**Non-fasted plasma metabolites in children with acute lymphoblastic leukemia before asparaginase in induction therapy (1 to 191 of 573)**

Plasma was collected from children and adolescents with acute lymphoblastic leukemia enrolled in two consecutive clinical trial protocols, at the first sampling point of induction chemotherapy. This was day 1 in one protocol and day 7 in the other, so it came before any asparaginase but not necessarily before corticosteroids and vincristine. Asparaginase depletes circulating asparagine and glutamine, which leukemic lymphoblasts depend on. Blood was drawn without fasting into EDTA tubes, and the plasma was profiled by untargeted liquid chromatography–mass spectrometry.

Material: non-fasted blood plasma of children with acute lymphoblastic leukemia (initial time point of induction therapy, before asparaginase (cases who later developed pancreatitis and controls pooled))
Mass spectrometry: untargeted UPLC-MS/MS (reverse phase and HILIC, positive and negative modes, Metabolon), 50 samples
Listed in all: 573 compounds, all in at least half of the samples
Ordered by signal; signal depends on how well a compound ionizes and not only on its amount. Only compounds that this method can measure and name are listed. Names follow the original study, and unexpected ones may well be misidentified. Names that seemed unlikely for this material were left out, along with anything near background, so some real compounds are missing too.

Palmitic acid; Glutamine; Oleic acid or Vaccenic acid; Stearic acid; Carnitine; Proline; Valine; Betaine; Lactic acid; Leucine; Creatine; Phenylalanine; Isoleucine; Linoleic acid.
Glucose; Creatinine; Alanine; Oxypurinol: seen in 46 of 50; alpha-Tocopherol; Urea; Glutamic acid; Lysine; Ornithine; CAR 2:0; Arginine; Citrulline; Tryptophan; Threonine.
Stachydrine; Choline; Methionine; Glycine; Palmitoleic acid; Asparagine: seen in 49 of 50; Threonic acid; Tyrosine; Myristic acid; Uric acid; Erythronic acid (tentative); Citric acid; Serine; Phosphate.
5-Aminovaleric acid betaine; Cholesterol; trans-4-Hydroxyproline; 1,5-Anhydroglucitol; Xanthine; Deoxycarnitine; ADMA or SDMA; Pyroglutamine (tentative); Glycerophosphocholine; Arachidonic acid; N6-Methyllysine; 2-Hydroxy-3-methylbutyric acid; p-Cresol sulfate; Taurine.
Ondansetron: seen in 49 of 50; Aspartic acid; FA 18:3; 2-Aminobutyric acid; Sulfate (tentative); Glyceric acid; Pipecolic acid: seen in 32 of 50; 2-Oxoglutaric acid; N,N,N-Trimethyl-alanylproline betaine; Pentadecanoic acid; Hypaphorine; N-Methylproline; Cystine; N6,N6-Dimethyllysine: seen in 49 of 50.
Ketoleucine; CAR 3:0; N-Acetylserine; 3-Aminoisobutyric acid; Lauric acid; Histidine; Pyroglutamic acid; Hypoxanthine; 2-Hydroxybutyric acid or 2-Hydroxyisobutyric acid; Heptadecanoic acid; 3-Methyl-2-oxovaleric acid; Dimethylglycine; Pyruvic acid; 2-Hydroxyglutaric acid.
N-Acetylisoputreanine (tentative); Kynurenine; N-Acetylalanine; CAR 4:0; FA 20:3; Ribonic acid; Acetaminophen sulfate: seen in 45 of 50; FA 14:1; FA 20:1; N6,N6,N6-Trimethyllysine; gamma-Tocopherol or beta-Tocopherol; Retinol; beta-Cryptoxanthin; Fructoselysine.
2,3-Dihydroxybutyric acid; Sarcosine; N,N-Dimethylalanine: seen in 47 of 50; gamma-Glu-Gln; FA 17:1; Nicotinamide; Fructose; Bilirubin: seen in 48 of 50; CAR 10:1; Docosahexaenoic acid; Phenol sulfate; Glycochenodeoxycholic acid; FA 22:4; 7-Methylguanine.
myo-Inositol; N-Acetylaspartic acid; FA 20:2; Trimethylamine N-oxide; CAR 18:1; Aconitic acid; Malic acid; Pro-Hyp; Mannose; N-Methylpipecolic acid; Capric acid; 2-Hydroxypalmitic acid; 3-Hydroxybutyric acid; FA 22:5.
Hippuric acid; 2-Oxoglutaramic acid (tentative); Oxalic acid; Ethylmalonic acid; Imidazolelactic acid; Acetaminophen glucuronide: seen in 41 of 50; Homoarginine; N-Acetylputrescine; 3-Hydroxy-3-methylglutaric acid; Acetaminophen: seen in 41 of 50; Pseudouridine; Indoxyl sulfate; Trigonelline; Theobromine: seen in 43 of 50.
Carotene diol; 3-Methyl-2-oxobutanoic acid; CAR 8:0; 4-Acetamidobutanoic acid; CAR 16:0; CAR 10:0; Uridine; Androstenediol disulfate; beta-Alanine; 3-Hydroxystachydrine (tentative): seen in 45 of 50; CAR 12:1; FA 19:1; N1-Methyl-2-pyridone-5-carboxamide; 2-Piperidone: seen in 46 of 50.
CAR 5:0; Methionine sulfoxide; Arabonic acid or Xylonic acid; Phosphocholine; Malonic acid; Phenylacetylglutamine; Homostachydrine (tentative); Glucuronic acid; 3-Hydroxyisobutyric acid: seen in 49 of 50; Orotic acid; Orotidine; N1-Acetylspermidine or N8-Acetylspermidine; 3,4-Dihydroxybutyric acid; Glycocholic acid: seen in 48 of 50.
1-Methyl-4-imidazoleacetic acid; CAR 18:2 (tentative); Methyl 4-hydroxybenzoate sulfate: seen in 47 of 50; CAR 18:0; 4-Hydroxyphenyllactic acid; N-Acetylarginine; CAR 14:1 (tentative); Gluconic acid; Taurochenodeoxycholic acid: seen in 48 of 50; FA 16:2; Succinylcarnitine; 2-Hydroxystearic acid; Nervonic acid (tentative); CAR 6:0.
Indolelactic acid; Succinic acid; Acetylglycine; N2-Acetyl-N6,N6-dimethyllysine: seen in 48 of 50; Allantoin; Dehydroepiandrosterone sulfate; N1-Methyl-4-pyridone-3-carboxamide: seen in 46 of 50; Glycocholenic acid sulfate (tentative); Pi-Methylimidazoleacetic acid.

The top of the list is dominated by free fatty acids (palmitic, oleic, stearic), amino acids such as glutamine, proline and the branched-chain amino acids, and carnitine, betaine, lactate and creatinine, as expected for plasma. Supportive-care drugs are detected, notably oxypurinol, the active metabolite of allopurinol given to prevent tumour lysis, and the antiemetic ondansetron. Dietary compounds such as stachydrine and hypaphorine also appear.